Grain metabolites across unedited, hd4-edited and multiplex-edited Hassawi red rice (Oryza sativa)

Hassawi red rice was edited with CRISPR/Cas9 either in Hd4 alone, a repressor of flowering, or simultaneously in six genes: the flowering repressors Hd2, Hd4 and Hd5, the grain-length regulator GS3, the cytokinin oxidase gene GN1a that limits grain number, and the gibberellin biosynthesis gene Sd1 whose loss shortens the stem. Dehusked grains from the two edited lines and unedited plants were profiled by untargeted liquid chromatography–tandem mass spectrometry. The edited lines flower much earlier, so their grain develops on a different schedule from wild-type grain.

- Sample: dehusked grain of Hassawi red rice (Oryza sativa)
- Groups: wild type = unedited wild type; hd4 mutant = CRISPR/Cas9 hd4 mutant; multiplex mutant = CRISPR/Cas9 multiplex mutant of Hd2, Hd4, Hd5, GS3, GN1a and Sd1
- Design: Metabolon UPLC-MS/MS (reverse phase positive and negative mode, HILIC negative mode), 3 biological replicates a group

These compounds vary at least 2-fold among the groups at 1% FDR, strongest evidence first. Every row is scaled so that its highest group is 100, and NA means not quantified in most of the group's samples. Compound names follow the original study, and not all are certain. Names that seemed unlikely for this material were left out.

| Name | wild type | hd4 mutant | multiplex mutant |
| --- | --- | --- | --- |
| N-Methylpipecolic acid | 100 | 9 | 4 |
| N-p-Coumaroylserotonin | 7 | 100 | 79 |
| Pheophorbide A | 6 | 100 | 59 |
| Pheophytin a | 8 | 79 | 100 |
| Carotene diol | 9 | 100 | 90 |
| Mannitol or Sorbitol | 100 | 16 | 17 |
| Arabitol or Xylitol | 100 | 30 | 15 |
| Tryptophan | 18 | 35 | 100 |
| Gluconic acid | 100 | 14 | 20 |
| Imidazoleacetic acid | 100 | 68 | 24 |
| Glutamine | 23 | 67 | 100 |
| Glutathione disulfide | 34 | 100 | 14 |
| Guanine | 99 | 27 | 100 |
| Proline | 100 | 59 | 31 |
| Mannonic acid (tentative) | 100 | 37 | 17 |
| Spermidine | 100 | 28 | 14 |
| Protocatechuic acid | 100 | 22 | 42 |
| Galactonic acid | 100 | 46 | 25 |
| Glutathione | 24 | 100 | 41 |
| Phosphocholine | 31 | 100 | 74 |
| Nicotinamide riboside | 24 | 100 | 79 |
| Fructose | 100 | 27 | 60 |
| Catechin | 20 | 100 | 67 |
| Trigonelline | 76 | 100 | 34 |
| 4-Amino-5-hydroxymethyl-2-methylpyrimidine | 100 | 27 | 25 |
| Tryptamine | 29 | 100 | 66 |
| LPC 14:0 | 38 | 58 | 100 |
| Ribonic acid | 100 | 43 | 31 |
| PC 18:2_18:2 | 35 | 100 | 49 |
| N-Methylproline | 100 | 72 | 33 |
| Indole-3-acetic acid | 36 | 42 | 100 |
| Cys-Gly | 31 | 100 | 45 |
| Maltitol or Lactitol or Cellobiitol or Palatinitol | 100 | 57 | 29 |
| Citric acid | 70 | 100 | 32 |
| Aconitic acid | 91 | 100 | 39 |
| Adenine | 100 | 42 | 80 |
| Octadecenedioic acid | 100 | 36 | 42 |
| Digalactosylglycerol (tentative) | 53 | 100 | 36 |
| Alanine | 100 | 67 | 42 |
| Thiamine | 36 | 100 | 66 |
| alpha-Tocopherol | 100 | 90 | 32 |
| PC 16:0_16:1 (tentative) | 40 | 100 | 59 |
| Isoleucine | 40 | 100 | 48 |
| Malic acid | 42 | 65 | 100 |
| 2,6-Dihydroxybenzoic acid | 42 | 80 | 100 |
| LPE 14:0 | 42 | 61 | 100 |
| Threonic acid | 38 | 100 | 42 |
| Serine | 54 | 100 | 36 |
| Salicylic acid | 43 | 63 | 100 |
| PC 18:0_18:1 | 55 | 100 | 39 |
| gamma-Tocopherol or beta-Tocopherol | 43 | 100 | 39 |
| LPG 18:2 (tentative) | 36 | 50 | 100 |
| Serotonin | 83 | 100 | 40 |
| Stachyose | 100 | 47 | 34 |
| Threonine | 45 | 51 | 100 |
| Guanidoacetic acid | 98 | 100 | 47 |
| 12,13-DiHOME | 86 | 38 | 100 |
| Arginine | 100 | 60 | 38 |
| PC 38:2 (tentative) | 35 | 100 | 39 |
| Indole-3-carboxaldehyde | 49 | 50 | 100 |
| Pyroglutamic acid | 100 | 49 | 60 |
| DGDG 16:0_18:3 | 41 | 100 | 63 |
| alpha-Tocotrienol | 100 | 65 | 50 |
| 9,10-DiHOME | 89 | 48 | 100 |
| gamma-Glu-Cys | 100 | 69 | 43 |
| Arabonic acid or Xylonic acid | 100 | 49 | 54 |
| LPC 18:2 (tentative) | 47 | 89 | 100 |
| Xanthine | 100 | 44 | 63 |
| Feruloylquinic acid | 42 | 69 | 100 |
| Linoleic acid | 45 | 48 | 100 |

The chlorophyll breakdown products pheophytin a and pheophorbide a, a carotene diol and N-p-coumaroylserotonin reach their highest levels in the two edited lines and stay low in wild type. Wild type instead has the highest levels of sugar alcohols, sugar acids such as gluconic and galactonic acid, N-methylpipecolic acid and spermidine. Both edited lines went through tissue culture and transformation and differ in flowering time and grain development, so not every difference need stem directly from the targeted genes.